Metabolites detected in Arabidopsis thaliana leaves of wild-type and PAP1-overexpressing plants by positive-mode LC-MS

Leaves were collected from wild-type Col-0 Arabidopsis and from pap1-D, an activation-tagged line that overexpresses the MYB transcription factor PAP1, a master activator of anthocyanin and flavonoid biosynthesis. Plants were sampled at several ages between about two and five weeks. Freeze-dried leaf tissue was extracted in methanol and analysed by reversed-phase LC-MS in positive ion mode. The names listed were reported across all samples together, without amounts.

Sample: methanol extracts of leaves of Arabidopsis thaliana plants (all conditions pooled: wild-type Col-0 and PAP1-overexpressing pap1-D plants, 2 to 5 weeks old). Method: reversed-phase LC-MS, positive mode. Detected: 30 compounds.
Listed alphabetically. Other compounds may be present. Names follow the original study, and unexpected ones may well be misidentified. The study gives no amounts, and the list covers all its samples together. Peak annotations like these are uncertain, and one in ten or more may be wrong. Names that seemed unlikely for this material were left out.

1-Aminocyclopropanecarboxylic acid
1-Isothiocyanato-6-(methylsulfinyl)hexane
1-O-Sinapoylglucose
5-Methylsulfinylpentanenitrile
7-Methylsulfinylheptanenitrile
7-Methylsulfinylheptyl isothiocyanate
Adenosine
Ascorbic acid
GABA
Glutamic acid
Glutamine
Glutathione
Iberin
LPC 16:0
LPC 18:0
LPC 18:1
LPC 18:2
LPC 18:3
LPE 16:0
LPE 18:2
LPE 18:3
Methionine
MG 16:0
MG 18:3
Phenylalanine
Pheophorbide A
Phytosphingosine
Spermidine
Threonine
Tyrosine

Several entries are glucosinolate breakdown products typical of the cabbage family, including methylsulfinylalkyl isothiocyanates such as iberin and related nitriles. These form when myrosinase hydrolyses glucosinolates, which can happen upon tissue damage, so their levels may partly reflect handling. The list also includes 1-O-sinapoylglucose, a phenylpropanoid ester, along with lysophospholipids, amino acids and the ethylene precursor 1-aminocyclopropanecarboxylic acid.